# Leaf metabolites of yacón (Smallanthus sonchifolius) at 90 versus 15 days after sprouting

Field-grown clonal yacón plants were sampled at the first well-expanded leaf 15 days after sprouting and again at 90 days, when the stems had begun to branch. Leaf extracts were compared by untargeted LC-MS in positive-ion mode. Yacón leaves accumulate melampolide-type sesquiterpene lactones, defensive compounds made in glandular trichomes.

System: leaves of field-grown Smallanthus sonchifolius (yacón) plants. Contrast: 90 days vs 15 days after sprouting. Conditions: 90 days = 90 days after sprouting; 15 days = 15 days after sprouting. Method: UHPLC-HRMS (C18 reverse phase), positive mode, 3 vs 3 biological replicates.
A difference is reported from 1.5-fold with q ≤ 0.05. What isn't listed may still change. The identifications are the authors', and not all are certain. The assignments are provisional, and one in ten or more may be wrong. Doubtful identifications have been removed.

Of 9 compounds compared, 3 were higher and none lower in “90 days” than in “15 days”.

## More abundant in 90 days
{"Compound": "Pentahydroxymethoxyflavone glycoside", "Fold": "300x", "Same direction in": "3/3"}
{"Compound": "8beta-Epoxyangeloyloxy-9alpha-ethoxy-14-oxo-acanthospermolide", "Fold": "15x", "Same direction in": "3/3"}
{"Compound": "Uvedalin aldehyde", "Fold": "6.5x", "Same direction in": "3/3"}

Three compounds are higher in the older leaves: a flavone glycoside that is barely detectable at 15 days, and two melampolide-type sesquiterpene lactones. Season and plant age co-vary in this field design.